== TG 16:0_18:1_22:4 ==

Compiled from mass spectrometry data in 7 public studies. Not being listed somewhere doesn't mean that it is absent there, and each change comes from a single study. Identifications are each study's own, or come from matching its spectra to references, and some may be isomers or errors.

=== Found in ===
liver (Mus musculus) [2 studies]
PANC-1 cells (Homo sapiens) [1 study]
blood plasma (Mus musculus) [1 study]
milk (Mus musculus) [1 study]
retina (Mus musculus) [1 study]
liver (Sus scrofa) [1 study]